Title: Metabolites annotated in a blended apple, kale, blackberry, lime and ginger juice (negative-ion LC-MS)

A juice blended mainly from apple with red kale leaves, blackberries, lime juice and ginger was analysed fresh and after processing: mild heating at 40 °C, a moderate electric field (alternating current passed through the juice at the same temperature), or that field combined with shear stress from a rotating electrode. Moderate electric fields are being studied as a gentle, partly non-thermal way to inactivate microbes in juices. Polar metabolites were extracted in methanol and annotated by reversed-phase liquid chromatography with high-resolution mass spectrometry in negative-ion mode, using reference standards and spectral library matching.

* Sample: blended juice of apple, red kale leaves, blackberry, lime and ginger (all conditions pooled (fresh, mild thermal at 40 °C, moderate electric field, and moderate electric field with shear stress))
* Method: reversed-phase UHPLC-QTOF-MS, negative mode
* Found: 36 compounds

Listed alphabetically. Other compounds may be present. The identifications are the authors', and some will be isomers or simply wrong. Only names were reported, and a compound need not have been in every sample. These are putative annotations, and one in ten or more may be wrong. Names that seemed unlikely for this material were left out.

* 2,3-Dihydroxybenzoic acid
* 2,4,6-Trihydroxybenzoic acid
* 3-Caffeoylquinic acid
* 4-Hydroxybenzaldehyde
* 5-Caffeoylquinic acid
* Catechin
* Citric acid
* Cryptochlorogenic acid
* Diosmin
* Ellagic acid
* Epicatechin
* Eriocitrin
* Ferulic acid
* Gallic acid
* Glucose
* Isoquercitrin
* Kaempferol 3-O-glucosyl(1-2)rhamnoside
* Narcissin
* Naringenin
* Naringin
* Pantothenic acid
* Phloretin
* Phlorizin
* Procyanidin B1
* Procyanidin B2
* Procyanidin B3
* Procyanidin C1
* Protocatechuic acid
* Quercetin 3-O-glucuronide
* Quercitrin
* Quinic acid
* Rutin
* Salicylic acid
* Sinapic acid
* Sorbitol
* Sucrose

Most annotations are phenolic compounds that can be traced to individual ingredients. The dihydrochalcones phloretin and phlorizin, chlorogenic acid isomers and B-type procyanidins are typical of apple, while eriocitrin and naringin are citrus flavanone glycosides, and ellagic acid points to blackberry. Sugars and sugar alcohols (glucose, sucrose, sorbitol) and organic acids such as citric and quinic acid are also annotated.